PC O-16:1_18:1

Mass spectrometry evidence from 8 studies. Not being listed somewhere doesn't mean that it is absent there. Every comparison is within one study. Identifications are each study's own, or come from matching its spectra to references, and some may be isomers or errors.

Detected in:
• blood serum (Homo sapiens): 2 studies
• breast cancer xenograft (Homo sapiens with Mus musculus): 1 study
• breast cancer xenograft (Homo sapiens with Mus musculus with Gallus gallus): 1 study
• blood plasma (Homo sapiens): 1 study
• OVCAR-8 cells (Homo sapiens): 1 study
• 786-O cells (Homo sapiens): 1 study
• colon (Mus musculus): 1 study
• C2C12 cells (Mus musculus): 1 study
• kidney (Mus musculus): 1 study

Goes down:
• human primary triple-negative breast cancer patient-derived xenograft tumour tissue | chick CAM engraftment vs ex vivo slice culture, day 9 | 2.9× (n=3)